== Metabolites identified in chicken cecal contents by positive-mode LC-MS ==

This survey covers cecal contents from chickens of three breeds (Wenchang, White-ear Yellow and Recessive White), sampled two, four and seven days after an oral dose of either Eimeria tenella oocysts or buffer alone. Eimeria tenella is an intracellular protozoan parasite that invades and damages the cecal lining and causes coccidiosis. The cecum holds a dense fermenting microbial community, so its contents reflect the diet, the host and the bacteria together.

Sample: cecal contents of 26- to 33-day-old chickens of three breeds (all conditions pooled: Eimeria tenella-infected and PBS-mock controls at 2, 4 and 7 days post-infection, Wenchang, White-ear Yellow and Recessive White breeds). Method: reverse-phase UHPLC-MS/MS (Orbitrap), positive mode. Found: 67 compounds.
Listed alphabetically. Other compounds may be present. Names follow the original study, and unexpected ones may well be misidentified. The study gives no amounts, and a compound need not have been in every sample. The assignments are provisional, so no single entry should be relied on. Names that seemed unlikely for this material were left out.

1-Methyladenosine; 13-HODE; 2-Aminoadipic acid; 3-Hydroxyanthranilic acid; 4-Guanidinobutanoic acid; 5'-Methylthioadenosine; 5-Acetamidovaleric acid; 5-Hydroxyindoleacetic acid; Adenosine; Agmatine; Anthranilic acid; Arginine; Aspartic acid.
Cadaverine; CAR 16:0; CAR 2:0; CAR 4:0; Carnitine; Carnosine; Creatinine; Cytidine; Cytosine; Deoxyadenosine; Deoxycholic acid; Dimethylglycine; GABA.
gamma-Glu-Ala; gamma-Glu-Glu; Glycerophosphocholine; Guanosine; Histidine; Indole-3-acetic acid; Indolelactic acid; Inosine; Kynurenine; Leucine; LPC 18:2; Lysine; Methionine.
Methionine sulfoxide; N-Acetyllysine; N-Acetylmuramic acid; N-Acetylphenylalanine; N-Acetylputrescine; N1,N12-Diacetylspermine; N1-Acetylspermidine; N8-Acetylspermidine; Nicotinamide; Ornithine; Palmitoylethanolamide; Phenylalanine; Phosphocholine.
Pipecolic acid; Pyridoxine; Riboflavin; Spermidine; Spermine; Sphinganine; Sphingosine; Taurine; Thiamine; Threonine; Thymine; Trigonelline; Tryptamine.
Tyramine; Ureidopropionic acid.

Many entries are typical products of bacterial amino-acid metabolism. These include the amines cadaverine, tyramine, tryptamine and agmatine, along with spermidine, spermine and their acetylated forms, and the tryptophan metabolites indole-3-acetic acid and indolelactic acid. Deoxycholic acid, a secondary bile acid made by gut bacteria from host bile acids, is also identified, as is N-acetylmuramic acid, a building block of bacterial cell walls.